Lipids identified in human iPSC-derived cortical organoids by negative-mode lipidomics

Cortical organoids are three-dimensional cultures grown from human induced pluripotent stem cells that mimic early development of the cerebral cortex. Here organoids were collected on day 36, some untreated and some exposed to an equal mixture of bisphenol S, bisphenol E and bisphenol AF, which are industrial replacements for bisphenol A. Lipids were extracted and profiled by reverse-phase liquid chromatography with mass spectrometry in negative ion mode, and the names are reported for all organoids together.

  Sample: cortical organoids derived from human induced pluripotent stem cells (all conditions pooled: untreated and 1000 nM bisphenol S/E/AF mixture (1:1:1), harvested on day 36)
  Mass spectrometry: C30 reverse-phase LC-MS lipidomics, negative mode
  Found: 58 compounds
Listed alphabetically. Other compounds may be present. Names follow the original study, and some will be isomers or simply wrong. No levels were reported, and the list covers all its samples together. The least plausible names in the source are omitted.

  Cer 18:1;O2/14:0
  Cer 18:1;O2/16:0
  Cer 18:1;O2/18:0
  Cer 18:1;O2/20:0
  Cer 18:1;O2/22:0
  Cer 18:1;O2/24:0
  Cer 18:1;O2/24:1
  CL 16:1_16:1_18:1_18:1
  CL 16:1_18:1_18:1_18:1
  GD3 d18:1/16:0
  GM1 18:1;O2/16:0
  HexCer 18:1;O2/16:0
  HexCer 18:1;O2/22:0
  HexCer 18:1;O2/24:0
  HexCer 18:1;O2/24:1
  LPE 18:0
  LPE 18:1
  PC 14:0_16:0
  PC 16:0_18:1
  PC 18:1_18:2
  PC 18:1_20:3
  PC 18:1_20:4
  PC O-16:0_16:0
  PE 16:0_18:1
  PE 16:0_22:6
  PE 18:0_18:1
  PE 18:0_18:2
  PE 18:0_20:4
  PE 18:0_22:6
  PE 18:1_18:1
  PE 18:1_18:2
  PE 18:1_20:4
  PE 18:1_22:6
  PE O-18:1_22:6
  PE P-16:0/20:4
  PE P-16:0/22:6
  PE P-18:0/20:4
  PE P-18:0/22:5
  PE P-18:1/20:4
  PG 16:0_18:1
  PG 18:1_18:1
  PI 16:0_18:2
  PI 16:0_20:3
  PI 18:0_18:2
  PI 18:0_20:4
  PI 18:1_18:1
  PI 18:1_20:4
  PS 16:0_18:1
  PS 18:0_18:1
  PS 18:0_22:4
  PS 18:0_22:5
  PS 18:1_18:1
  SM 18:0;O2/16:0
  SM 18:1;O2/14:0
  SM 18:1;O2/16:0
  SM 18:1;O2/18:0
  SM 18:1;O2/20:0
  SM 18:1;O2/24:1

The list spans the main membrane phospholipid classes along with sphingolipids, including ceramides, hexosylceramides, sphingomyelins and the gangliosides GD3 and GM1, which are typical of developing neural tissue. Ether-linked and plasmalogen PE species carrying arachidonic or docosahexaenoic acid are well represented, as expected for brain-like tissue. Cardiolipins point to mitochondrial membranes, and no amounts are given, so the list shows what was identified and not how much of each is present.